**Intracellular metabolites of Saccharomyces cerevisiae at growth rates of 0.2/h and 0.1/h under phosphate limitation**

Yeast strain FY1679 was grown in phosphate-limited chemostats at dilution rates of 0.2 and 0.1 per hour, which fix the growth rate, with other nutrients in excess. Intracellular metabolites from the two steady states were profiled by gas chromatography-mass spectrometry to see how metabolism shifts with growth rate.

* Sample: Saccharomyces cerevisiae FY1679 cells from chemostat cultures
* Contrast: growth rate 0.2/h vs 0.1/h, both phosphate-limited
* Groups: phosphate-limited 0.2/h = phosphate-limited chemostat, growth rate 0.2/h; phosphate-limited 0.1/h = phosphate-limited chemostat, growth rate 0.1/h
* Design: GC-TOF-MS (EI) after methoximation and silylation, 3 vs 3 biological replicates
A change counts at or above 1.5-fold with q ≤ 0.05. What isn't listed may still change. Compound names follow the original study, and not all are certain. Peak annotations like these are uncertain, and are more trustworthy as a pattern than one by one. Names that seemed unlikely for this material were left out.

Of 18 compounds compared, 2 were higher and 5 lower in “phosphate-limited 0.2/h” than in “phosphate-limited 0.1/h”.

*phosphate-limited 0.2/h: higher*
myo-Inositol: 2.6-fold, q=0.0003; Isoleucine: 2-fold, q=0.001.

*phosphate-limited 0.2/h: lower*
Trehalose: 21-fold, q=0.0003; Aspartic acid: 3.7-fold, q=0.0003; Glyceric acid: 3.4-fold, q=0.004; Threonine: 2-fold, q=0.02; FA 16:1: 1.5-fold, q=0.04.

Trehalose falls sharply in the faster-growing cells, the largest change, fitting reduced storage of carbohydrate when growth speeds up. Aspartic acid, threonine and glyceric acid are also lower, while myo-inositol and isoleucine are higher.